Title: Metabolites in Saccharomyces cerevisiae 4 h after re-feeding from prolonged stationary phase with analog-sensitive PKA inhibited

Yeast with analog-sensitive alleles of the PKA catalytic subunits were kept six days in stationary phase, with or without a bulky ATP-analogue inhibitor that selectively blocks the engineered kinase, and then given fresh medium and sampled four hours later. The study reports that PKA-driven stress granule maturation during starvation is needed for an orderly restart of growth after re-feeding. Polar metabolites were extracted from whole cells collected on filters.

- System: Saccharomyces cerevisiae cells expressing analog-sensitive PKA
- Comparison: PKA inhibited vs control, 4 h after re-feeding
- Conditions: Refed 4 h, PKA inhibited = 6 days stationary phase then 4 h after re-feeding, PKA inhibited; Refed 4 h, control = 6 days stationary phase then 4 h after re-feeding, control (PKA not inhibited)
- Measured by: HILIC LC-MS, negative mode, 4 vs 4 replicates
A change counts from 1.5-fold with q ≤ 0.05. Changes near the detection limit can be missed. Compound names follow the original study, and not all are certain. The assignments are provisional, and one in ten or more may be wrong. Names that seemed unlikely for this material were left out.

Of 61 compounds tested, none was higher and 1 lower in “Refed 4 h, PKA inhibited” than in “Refed 4 h, control”.

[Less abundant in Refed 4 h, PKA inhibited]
- Guanine	3.9-fold, 4/4 agree

Guanine, a purine base released during nucleotide and RNA turnover, is lower in PKA-inhibited cells shortly after nutrients return.